Phospholipid species in flight-muscle mitochondria of control adult Drosophila melanogaster

Mitochondria were isolated from the flight muscle of 5-day-old adult fruit flies. The flies carry only the muscle-specific Mhc driver, with no RNAi, and serve as controls in a study of PREL, an outer mitochondrial membrane protein that imports phosphatidylserine (PS). Mitochondria use imported PS to make phosphatidylethanolamine (PE) by decarboxylation. Lipids were extracted with methanol and methyl tert-butyl ether and measured by reversed-phase LC-MS in negative ion mode.

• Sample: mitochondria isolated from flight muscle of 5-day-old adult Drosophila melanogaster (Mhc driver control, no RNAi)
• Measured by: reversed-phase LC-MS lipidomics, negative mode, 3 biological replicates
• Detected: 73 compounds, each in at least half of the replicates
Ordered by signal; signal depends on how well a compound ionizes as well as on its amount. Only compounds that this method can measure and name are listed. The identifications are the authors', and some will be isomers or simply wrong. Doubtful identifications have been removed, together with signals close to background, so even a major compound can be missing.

PE 18:1_18:2; PE 16:0_18:2; PE 16:0_18:3; PE 16:0_16:1; PE 16:1_16:1; PE 16:0_18:1; PE 18:1_18:3; LPE 18:1.
PG 18:1_18:1; LPE 18:2; LPE 16:1; PC 16:0_18:2; PC 16:1_18:2; PC 16:0_16:1; PE 14:0_16:1; PC 18:1_18:2.
PE O-18:0_18:2; PI 18:1_18:2; LPE 16:0; PG 16:0_18:2; PC 16:1_16:1; PC 16:0_18:1; PE O-18:0_18:3; PC 18:2_18:2.
PG 16:0_16:1; PI 16:0_18:2; PC 18:0_18:2; PE 18:2_18:3; PG 16:0_18:1; PE 17:1_18:1; PE 16:1_18:3; PG 18:1_18:2.
PS 18:1_18:1; PE 16:0_17:1; PE 17:1_18:2; PC 14:0_16:1; PE 16:1_17:1; PS 18:1_18:2; PI 32:1; PI 18:1_18:3.
PG 16:1_18:2; CL 16:1_16:1_18:2_18:2; PI 16:1_18:2; CL 16:1_18:2_18:2_18:2; PG 18:2_18:2; PE 17:0_18:1; PE 14:0_16:0; PE 15:0_16:1.
PI 34:1; PI 18:1_18:1; PI 16:1_16:1; PS 16:1_18:1; CL 16:1_16:1_16:1_18:2; PS 16:0_18:1; PC 18:0_18:1; CL 18:2_18:2_18:2_18:2.
PG 17:1_18:1; PC 16:0_16:0; PC 18:2_18:3; PI 18:2_18:3; PS 18:2_18:2; LPE 18:0; PC 14:0_16:0; PC 16:1_18:3.
CL 16:1_18:1_18:2_18:2; PS 18:3_18:3; PC 17:0_18:2; CL 18:1_18:2_18:2_18:2; CL 16:1_16:1_18:1_18:2; PE 16:0_17:0; CL 16:1_16:1_16:1_16:1; LPE 18:3.
CL 18:1_18:1_18:1_18:1.

PE species lead the list, carrying mostly 16- and 18-carbon chains with one to three double bonds (16:1, 18:2, 18:3), as is usual for insect membranes; PC and PI are far lower.